Metabolites detected by GC-MS in feces of healthy adults

Stool samples from healthy adults recruited at a routine physical examination were extracted with methanol, derivatized by methoximation and analysed by gas chromatography–mass spectrometry. Feces contain a mix of diet-derived compounds, host secretions such as bile acids, and products of gut bacterial metabolism. These volunteers served as the control group in a study of gut microbiota and metabolites in heart failure with and without depressive symptoms.

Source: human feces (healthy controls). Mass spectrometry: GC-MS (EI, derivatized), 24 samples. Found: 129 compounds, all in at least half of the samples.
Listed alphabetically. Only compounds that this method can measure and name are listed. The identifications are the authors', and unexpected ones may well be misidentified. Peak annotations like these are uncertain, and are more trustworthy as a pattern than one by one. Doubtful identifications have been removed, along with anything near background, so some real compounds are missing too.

name	found in
1,3-Diaminopropane	24/24
2,3-Butanediol	24/24
2-Aminoadipic acid	24/24
2-Hydroxy-3-methylbutyric acid	24/24
2-Hydroxybutyric acid	24/24
2-Hydroxyglutaric acid	24/24
2-Hydroxyisobutyric acid	24/24
2-Oxobutanoic acid	24/24
2-Oxoglutaric acid	24/24
3,4-Dihydroxybutyric acid	24/24
3,4-Dihydroxyphenylacetic acid	24/24
3-(3-Hydroxyphenyl)-3-hydroxypropanoic acid	24/24
3-(3-Hydroxyphenyl)propanoic acid	24/24
3-Hydroxy-3-methylglutaric acid	24/24
3-Hydroxybenzoic acid	24/24
3-Hydroxybutyric acid	24/24
3-Hydroxyphenylacetic acid	24/24
3-Methyl-2-oxobutanoic acid	24/24
3-Methyl-2-oxovaleric acid	24/24
4-Hydroxyphenylacetic acid	24/24
4-Hydroxyphenyllactic acid	24/24
4-Hydroxyproline	24/24
5-Aminopentanoic acid	24/24
5-Hydroxyindoleacetic acid	24/24
Adenine	24/24
Adenosine	24/24
Adipic acid	24/24
Alanine	24/24
Arabinose	24/24
Arabitol	24/24
Arachidic acid	24/24
Asparagine	24/24
Aspartic acid	24/24
Azelaic acid	24/24
Behenic acid	24/24
Benzoic acid	24/24
beta-Alanine	24/24
beta-Sitosterol	24/24
Caffeic acid	24/24
Capric acid	24/24
Caproic acid	24/24
Caprylic acid	24/24
Chenodeoxycholic acid	24/24
Cholestanol	24/24
Cholesterol	24/24
Cholic acid	24/24
Citric acid	24/24
Citrulline	24/24
Cysteine	24/24
Cytosine	24/24
Daidzein	23/24
Deoxycholic acid	24/24
Desaminotyrosine	24/24
Diaminopimelic acid	24/24
Dihydrocaffeic acid	24/24
Dihydroferulic acid	24/24
Dihydrothymine	24/24
Dihydrouracil	24/24
Erythritol	24/24
Ethanolamine	24/24
Fumaric acid	24/24
GABA	24/24
Galactose	24/24
Galacturonic acid	24/24
Gluconic acid	24/24
Glucosamine	24/24
Glucose	24/24
Glucuronic acid	24/24
Glutamic acid	24/24
Glutaric acid	24/24
Glyceric acid	24/24
Glycerol	24/24
Glycerol 3-phosphate	24/24
Glycine	24/24
Glycolic acid	24/24
Guanine	24/24
Heptadecanoic acid	24/24
Histidine	24/24
Hydrocinnamic acid	24/24
Hydroxypropionic acid	24/24
Hypoxanthine	24/24
Indolelactic acid	24/24
Isocaproic acid	24/24
Isoleucine	24/24
Ketoleucine	24/24
Lactic acid	24/24
Lauric acid	24/24
Lithocholic acid	24/24
Lysine	24/24
Malic acid	24/24
Maltose	24/24
Mannose	24/24
Methionine	24/24
MG 16:0	24/24
myo-Inositol	24/24
Myristic acid	24/24
N-Acetylglucosamine	24/24
Nicotinamide	24/24
Oleic acid	24/24
Ornithine	24/24
p-Cresol	24/24
Palmitic acid	24/24
Pantothenic acid	24/24
Pentadecanoic acid	24/24
Phenylacetic acid	24/24
Phenylalanine	24/24
Pipecolic acid	24/24
Proline	24/24
Protocatechuic acid	24/24
Pyruvic acid	24/24
Quinic acid	24/24
Rhamnose	24/24
Serine	24/24
Sorbitol	24/24
Spermidine	24/24
Stearic acid	24/24
Succinic acid	24/24
Taurine	22/24
Threonine	24/24
Thymine	24/24
Tryptophan	24/24
Tyramine	24/24
Uracil	24/24
Urea	24/24
Urocanic acid	24/24
Valeric acid	24/24
Valine	24/24
Xanthine	24/24
Xylose	24/24

The list spans bile acids (cholic, chenodeoxycholic, deoxycholic and lithocholic acid), plant and animal sterols (beta-sitosterol, cholesterol, cholestanol), amino acids, and fatty acids from valeric to behenic acid. Many entries are typical bacterial products, such as phenolic acids from polyphenol breakdown (3-hydroxyphenylacetic, dihydrocaffeic and desaminotyrosine), p-cresol and the cell-wall component diaminopimelic acid. The entries are listed alphabetically, not by abundance.